**PC P-18:1_18:2**

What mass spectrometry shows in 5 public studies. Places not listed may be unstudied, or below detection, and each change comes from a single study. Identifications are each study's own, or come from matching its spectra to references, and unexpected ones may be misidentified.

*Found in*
blood plasma (Homo sapiens) | 3 studies
blood plasma (Homo sapiens with Trypanosoma brucei) | 1 study
MC3T3-E1 cells (Mus musculus) | 1 study
blood serum (Rattus norvegicus) | 1 study